Small molecules in mouse fetal stomach at embryonic day 15.5

Whole stomachs were dissected from mouse fetuses at embryonic day 15.5 and profiled by reverse-phase liquid chromatography–mass spectrometry in negative ion mode. Before birth the stomach is not yet digesting food, though fetuses swallow amniotic fluid.

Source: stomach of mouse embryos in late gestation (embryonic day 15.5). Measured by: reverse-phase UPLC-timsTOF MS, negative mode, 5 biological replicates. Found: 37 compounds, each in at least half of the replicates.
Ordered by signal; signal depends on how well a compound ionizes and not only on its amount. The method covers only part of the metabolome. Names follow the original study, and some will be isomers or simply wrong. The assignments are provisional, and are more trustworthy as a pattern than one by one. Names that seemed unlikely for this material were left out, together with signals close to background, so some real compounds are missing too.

Palmitic acid; Pantothenic acid; Glutathione disulfide; IMP; UMP; UDP-N-acetylgalactosamine; Adenylosuccinic acid; Taurine; Citric acid; Stearic acid; GMP; ADP; Tryptophan; UDP-glucuronic acid; Uridine; Arachidonic acid.
Vaccenic acid; Tyrosine; 16-Hydroxyhexadecanoic acid; Cytidine 3'-monophosphate; Phenylalanine; Gluconic acid; Malic acid; GDP; Pyroglutamic acid; Linoleic acid; Aspartic acid; Hypoxanthine; Leucine; Azelaic acid; Threonic acid; Glutamine.
Lysine; gamma-Glu-Leu; N4-Acetylcytidine; Cytidine; Histidine.

Palmitic acid is the leading signal, with stearic, arachidonic and vaccenic acids also in the top twenty, alongside nucleotides (IMP, UMP, GMP), UDP-sugars used for glycosylation, and taurine.